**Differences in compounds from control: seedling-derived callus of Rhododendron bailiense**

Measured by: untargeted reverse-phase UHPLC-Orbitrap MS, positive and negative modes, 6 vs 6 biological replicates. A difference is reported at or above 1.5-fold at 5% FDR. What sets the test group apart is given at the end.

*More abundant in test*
{"metabolite": "Guaijaverin", "fold": "5.9-fold", "same_direction_in": "6/6", "q": "7e-18"}
{"metabolite": "Avicularin", "fold": "4.4-fold", "same_direction_in": "6/6", "q": "4e-17"}
{"metabolite": "Procyanidin A2", "fold": "4.1-fold", "same_direction_in": "6/6", "q": "2e-15"}
{"metabolite": "Phenylalanine", "fold": "3.5-fold", "same_direction_in": "6/6", "q": "4e-11"}
{"metabolite": "Isoquercitrin", "fold": "3.5-fold", "same_direction_in": "6/6", "q": "2e-16"}
{"metabolite": "Epicatechin-(2beta->7,4beta->8)-epicatechin-(4beta->8)-epicatechin", "fold": "3.3-fold", "same_direction_in": "6/6", "q": "6e-14"}
{"metabolite": "Reynoutrin", "fold": "3.3-fold", "same_direction_in": "6/6", "q": "2e-16"}
{"metabolite": "Pipecolic acid", "fold": "3.1-fold", "same_direction_in": "6/6", "q": "3e-16"}
{"metabolite": "3-Methyl-2-oxovaleric acid", "fold": "2.6-fold", "same_direction_in": "6/6", "q": "9e-16"}
{"metabolite": "Phosphocholine", "fold": "1.8-fold", "same_direction_in": "6/6", "q": "4e-13"}
{"metabolite": "LPC 18:1", "fold": "1.8-fold", "same_direction_in": "6/6", "q": "9e-11"}
{"metabolite": "Coniferin", "fold": "1.6-fold", "same_direction_in": "6/6", "q": "2e-08"}

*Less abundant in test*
{"metabolite": "Epigallocatechin", "fold": "47-fold", "same_direction_in": "6/6", "q": "3e-19"}
{"metabolite": "Gallocatechin", "fold": "15-fold", "same_direction_in": "6/6", "q": "1e-13"}
{"metabolite": "Galloyl glucose", "fold": "8.9-fold", "same_direction_in": "6/6", "q": "3e-18"}
{"metabolite": "Gallic acid", "fold": "6.3-fold", "same_direction_in": "6/6", "q": "2e-16"}
{"metabolite": "Procyanidin", "fold": "4.7-fold", "same_direction_in": "6/6", "q": "7e-17"}
{"metabolite": "Procyanidin B2", "fold": "4.5-fold", "same_direction_in": "6/6", "q": "2e-16"}
{"metabolite": "Aconitic acid", "fold": "4.4-fold", "same_direction_in": "6/6", "q": "8e-17"}
{"metabolite": "Afzelin", "fold": "4-fold", "same_direction_in": "6/6", "q": "1e-15"}
{"metabolite": "Citric acid", "fold": "3.5-fold", "same_direction_in": "6/6", "q": "3e-16"}
{"metabolite": "Procyanidin C1", "fold": "3.5-fold", "same_direction_in": "6/6", "q": "2e-14"}
{"metabolite": "Procyanidin B1", "fold": "3.5-fold", "same_direction_in": "6/6", "q": "3e-16"}
{"metabolite": "Cinnamtannin A2", "fold": "3.2-fold", "same_direction_in": "6/6", "q": "1e-13"}
{"metabolite": "Epicatechin-(4beta->8)-epicatechin-(4beta->8)-catechin", "fold": "3-fold", "same_direction_in": "6/6", "q": "2e-15"}
{"metabolite": "1-O-Feruloyl-beta-D-glucose", "fold": "2.7-fold", "same_direction_in": "6/6", "q": "4e-15"}
{"metabolite": "Catechin", "fold": "2.4-fold", "same_direction_in": "6/6", "q": "2e-14"}
{"metabolite": "9,10,13-Trihydroxy-11,15-octadecadienoic acid", "fold": "1.9-fold", "same_direction_in": "6/6", "q": "3e-13"}
{"metabolite": "Malic acid", "fold": "1.9-fold", "same_direction_in": "6/6", "q": "4e-13"}
{"metabolite": "Epicatechin", "fold": "1.8-fold", "same_direction_in": "6/6", "q": "3e-11"}
{"metabolite": "Succinic acid", "fold": "1.6-fold", "same_direction_in": "6/6", "q": "3e-11"}

What differed: light (14 h light/10 h dark, 40 days) vs continuous darkness. Callus derived from a single seedling of the karst-endemic Rhododendron bailiense was grown in darkness on auxin-containing woody plant medium. During its fourth 40-day subculture, part of the callus received a 14 h white-LED light / 10 h dark cycle while the rest stayed in darkness, with all other conditions the same. After 40 days both were profiled by untargeted liquid chromatography–mass spectrometry to see how light reshapes the phenolic and other metabolism of the tissue.

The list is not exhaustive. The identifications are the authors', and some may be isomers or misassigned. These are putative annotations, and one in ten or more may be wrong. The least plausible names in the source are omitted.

Quercetin 3-O-glycosides are higher under light, including guaijaverin, avicularin, isoquercitrin and reynoutrin, as light is known to induce flavonol synthesis. Gallocatechin and epigallocatechin, galloyl glucose, gallic acid and several B-type procyanidins are instead higher in darkness, so dark-grown callus favours B-type proanthocyanidins and flavan-3-ols with a trihydroxylated B-ring. The A-type procyanidin A2 and an A-type epicatechin trimer are, by contrast, higher in the light. The kaempferol glycoside afzelin also runs higher in the dark, and the TCA-cycle acids citrate, aconitate and malate are lower in the light. All replicates are cultures of callus cloned from one seedling, so they repeat a single genotype, not separate plants.